## TG 16:0_18:1_22:1

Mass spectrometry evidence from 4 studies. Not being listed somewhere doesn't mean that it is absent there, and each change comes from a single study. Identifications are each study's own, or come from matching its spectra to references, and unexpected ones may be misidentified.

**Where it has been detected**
* liver (Mus musculus); 2 studies
* kidney marrow (Danio rerio); 1 study
* gingiva (Homo sapiens); 1 study